# Metabolites in fruits compared with flowers of Oldenlandia diffusa

Oldenlandia diffusa is an annual herb of the Rubiaceae that forms small capsule fruits after flowering, and it is used in traditional Chinese medicine. Fruits and flowers were taken from the same plantation-grown plants during the flowering period, and each sample pooled one tissue from several plants. Metabolites were measured with a targeted LC-MS/MS panel of plant compounds.

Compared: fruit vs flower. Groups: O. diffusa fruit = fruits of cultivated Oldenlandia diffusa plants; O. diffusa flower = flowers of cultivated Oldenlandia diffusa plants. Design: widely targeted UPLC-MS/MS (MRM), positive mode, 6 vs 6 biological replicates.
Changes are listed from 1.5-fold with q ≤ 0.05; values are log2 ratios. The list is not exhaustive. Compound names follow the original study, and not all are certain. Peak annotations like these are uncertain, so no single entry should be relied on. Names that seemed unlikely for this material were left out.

Of 31 compounds compared, 6 were higher and 10 lower in “O. diffusa fruit” than in “O. diffusa flower”.

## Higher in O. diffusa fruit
1,3-Dihydroxy-2-methoxymethyl-9,10-anthraquinone (tentative): +4.8, 6/6 agree; 1-Hydroxy-2-methylanthraquinone (tentative): +1.5, 6/6 agree; Scopoletin (tentative): +1.1, 6/6 agree; Methylasperuloside: +0.9, 6/6 agree; 1-Hydroxy-3-methoxyanthraquinone: +0.7, 6/6 agree.

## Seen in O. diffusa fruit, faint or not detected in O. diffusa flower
Epicatechin: 6/6 replicates.

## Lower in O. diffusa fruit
Cyanidin 3-glucoside: -3.8, 6/6 agree; Luteolin 7-glucoside (tentative): -3.7, 6/6 agree; Putrescine: -2.7, 6/6 agree; Agmatine: -2.1, 6/6 agree; N-Acetylputrescine: -2.1, 6/6 agree; 4,5-Dicaffeoylquinic acid: -1.8, 6/6 agree; Tyramine: -1.6, 6/6 agree; Neochlorogenic acid: -1.3, 6/6 agree; Nicotianamine: -1.1, 6/6 agree; Carnitine: -1.0, 6/6 agree.

Epicatechin was detected only in fruits, and a methoxymethyl anthraquinone was more than twenty-fold higher there. Flowers carried more cyanidin 3-glucoside and luteolin 7-glucoside. They also had more of the amines putrescine, agmatine, N-acetylputrescine and tyramine.